# TG 18:3_34:2

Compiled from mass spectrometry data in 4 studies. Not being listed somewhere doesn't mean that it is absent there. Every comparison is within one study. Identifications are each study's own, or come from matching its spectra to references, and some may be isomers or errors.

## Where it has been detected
blood serum (Homo sapiens) | 1 study
blood plasma (Homo sapiens) | 1 study
breast cancer cell lines (Homo sapiens) | 1 study
EO771 cells (Mus musculus) | 1 study

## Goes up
6 months after COVID-19 hospitalization vs healthy controls — EDTA blood plasma of adults — 1.5x (n=28)
palmitoleic acid (5 µM, 2 days) vs DMSO — mouse EO771 breast cancer cells — 15x (n=3)